# 1-O-Feruloylglucose

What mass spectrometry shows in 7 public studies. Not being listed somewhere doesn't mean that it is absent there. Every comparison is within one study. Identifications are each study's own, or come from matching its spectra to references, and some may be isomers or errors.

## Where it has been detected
  leaf (Bougainvillea spectabilis); 1 study
  pistil (Clematis); 1 study
  flower bud (Malus domestica); 1 study
  seed (Oryza sativa); 1 study
  bark (Ulmus parvifolia); 1 study
  seed (Ulmus parvifolia); 1 study
  cane (Vitis vinifera); 1 study

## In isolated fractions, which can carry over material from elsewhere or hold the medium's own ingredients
  flower, culture medium (Dendrobium officinale); 1 study

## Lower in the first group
  14 vs 7 days after flowering, cv. 9311 — developing grains of Oryza sativa indica cv. 9311 — 1.8× (n=4)
  42 vs 28 days after flowering, cv. Nongken 58 — developing grains of Oryza sativa japonica cv. Nongken 58 — 1.9× (n=4)
  42 vs 28 days after flowering, cv. Qingfengai — developing grains of Oryza sativa indica cv. Qingfengai — 1.9× (n=4)